Title: Metabolite changes in a passaged citZ-mutant Staphylococcus aureus RN4220 carrying pD4-19 (positive-mode flow-injection MS)

Staphylococcus aureus RN4220 carrying plasmid pD4-19, which encodes the bacteriocin micrococcin P1, was passaged until it grew better. The adapted strain carries an ATA-to-ATG start-codon change in citZ, giving more full-length citrate synthase, the first enzyme of the TCA cycle. It is compared here with the initial transformant, both grown five hours in rich medium, matched by optical density and analysed by flow-injection mass spectrometry in positive mode.

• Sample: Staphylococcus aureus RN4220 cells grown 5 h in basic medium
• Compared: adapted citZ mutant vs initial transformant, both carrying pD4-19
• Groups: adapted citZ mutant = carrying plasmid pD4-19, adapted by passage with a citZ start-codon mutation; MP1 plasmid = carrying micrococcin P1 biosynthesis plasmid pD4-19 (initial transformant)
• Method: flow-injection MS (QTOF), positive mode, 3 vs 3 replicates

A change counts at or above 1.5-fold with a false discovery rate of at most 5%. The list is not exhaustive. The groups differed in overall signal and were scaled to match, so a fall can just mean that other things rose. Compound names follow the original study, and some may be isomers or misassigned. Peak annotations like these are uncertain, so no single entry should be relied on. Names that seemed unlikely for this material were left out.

Of 41 compounds tested, none was higher and 7 lower in “adapted citZ mutant” than in “MP1 plasmid”.

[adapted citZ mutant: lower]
compound	fold change	q
Adenosine	5.6x	2e-05
Aspartic acid	5.2x	9e-06
Asparagine	3.5x	0.001
Citrulline	2.4x	0.001
AMP	2x	0.001
Guanosine	1.6x	0.02
Histidine	1.5x	0.02

Adenosine, aspartate and asparagine fall most strongly in the adapted strain, followed by citrulline and AMP, reversing much of what rose after plasmid acquisition. A strain obtained by passage may differ at loci besides citZ.